PC P-34:1

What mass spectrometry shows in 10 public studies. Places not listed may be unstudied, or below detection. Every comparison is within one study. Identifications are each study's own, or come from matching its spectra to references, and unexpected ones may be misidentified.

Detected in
- blood plasma (Homo sapiens)	2 studies
- skeletal muscle (Homo sapiens)	1 study
- heart left ventricle (Homo sapiens)	1 study
- blood serum (Homo sapiens)	1 study
- HepG2 cells (Homo sapiens)	1 study
- monocyte-derived macrophages (Homo sapiens with Mycobacterium tuberculosis)	1 study
- gastrocnemius muscle (Mus musculus)	1 study
- heart (Mus musculus)	1 study
- liver (Mus musculus with Salmonella enterica)	1 study